Title: Serum lipids in women hospitalized with COVID-19 compared with healthy women (Homo sapiens, reverse-phase negative-mode LC-MS)

Serum was taken from women admitted to hospital with RT-PCR-confirmed SARS-CoV-2 infection who were not in intensive care and had not received tocilizumab or high-dose corticosteroids. It was compared with serum from uninfected female healthcare workers at the same hospital. Untargeted reverse-phase liquid chromatography–mass spectrometry in negative ionization mode mainly captures free fatty acids and lysophospholipids.

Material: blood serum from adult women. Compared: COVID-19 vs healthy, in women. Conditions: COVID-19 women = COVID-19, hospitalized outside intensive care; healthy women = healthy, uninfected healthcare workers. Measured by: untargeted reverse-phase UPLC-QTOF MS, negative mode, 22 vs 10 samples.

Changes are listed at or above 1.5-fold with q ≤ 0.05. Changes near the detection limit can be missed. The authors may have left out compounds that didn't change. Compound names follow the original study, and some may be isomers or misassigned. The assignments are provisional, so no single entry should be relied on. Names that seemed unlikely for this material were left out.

Of 11 compounds tested, 2 were higher and none lower in “COVID-19 women” than in “healthy women”.

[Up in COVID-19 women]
Metabolite,Fold change,Consistent replicates
Palmitoleic acid,5.3×,21/22
Arachidonic acid,2×,20/22

Both changes that stand out are free fatty acids: palmitoleic acid and arachidonic acid were higher in patients than in healthy women. Free fatty acid levels in serum shift with fasting state, heparin treatment and lipolysis after the sample is drawn, and many patients were receiving hydroxychloroquine, so the difference may not come from the infection alone.